# Procyanidin B1

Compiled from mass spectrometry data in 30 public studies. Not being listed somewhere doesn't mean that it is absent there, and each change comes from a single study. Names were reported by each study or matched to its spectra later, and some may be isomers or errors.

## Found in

needle (Cryptomeria fortunei) [3 studies]
wine (Vitis vinifera) [3 studies]
fruit and vegetable juice (Malus domestica with Brassica oleracea with Rubus fruticosus with Citrus aurantiifolia with Zingiber officinale) [2 studies]
leaf (Vitis vinifera) [2 studies]
tea infusion (Camellia sinensis) [1 study]
root (Fragaria x ananassa) [1 study]
fruit (Fragaria × ananassa) [1 study]
leaf (Ginkgo biloba) [1 study]
flower bud (Malus domestica) [1 study]
root (Paeonia lactiflora) [1 study]
in vitro shoots (Populus nigra) [1 study]
root (Prunus mume with Prunus persica) [1 study]
root (Prunus mume) [1 study]
stem (Prunus mume) [1 study]
stem (Prunus mume with Prunus persica) [1 study]
callus (Rhododendron bailiense) [1 study]
berry (Ribes nigrum) [1 study]
petal (Rosa chinensis) [1 study]
bark (Salix integra) [1 study]
bark (Salix miyabeana) [1 study]
flower (Salix songarica) [1 study]
leaf (Salix songarica) [1 study]
bark (Salix × jiangsuensis) [1 study]
seed (Sorghum bicolor) [1 study]
grape juice (Vitis labrusca) [1 study]
berry (Vitis vinifera) [1 study]

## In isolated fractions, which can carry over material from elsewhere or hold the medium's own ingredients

root, root exudate (Prunus persica) [1 study]

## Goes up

exocarp of developing Juglans mandshurica fruit; 70 vs 30 days after pollination: 36× (n=3)
exocarp of developing Juglans mandshurica fruit; 90 vs 30 days after pollination: 47× (n=3)
roots of Paeonia lactiflora (white peony) plants; tea intercropping vs monocropping, fourth sampling: 1.5× (n=3)
roots of Paeonia lactiflora (white peony) plants; fourth vs first sampling (60 days later), tea intercropping: 2.2× (n=3)
developing grains of Sorghum bicolor 32 days after flowering; glutinous cultivar GJH1 vs non-glutinous cultivar BTx623: 420× (n=3)

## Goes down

seedling-derived callus of Rhododendron bailiense; light (14 h light/10 h dark, 40 days) vs continuous darkness: 3.5× (n=6)
kernels of Chinese chestnut (Castanea mollissima) nuts stored at 2 °C; 6 months vs 0 months of storage at 2 °C, cultivar Yanlong: 4.1× (n=3)
kernels of Chinese chestnut (Castanea mollissima) nuts stored at 2 °C; 6 months vs 0 months of storage at 2 °C, cultivar Yanshanzaofeng: 3× (n=3)

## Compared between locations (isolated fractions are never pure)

Salix songarica; flower vs leaf, both from Shihezi: 4.7× higher (n=3)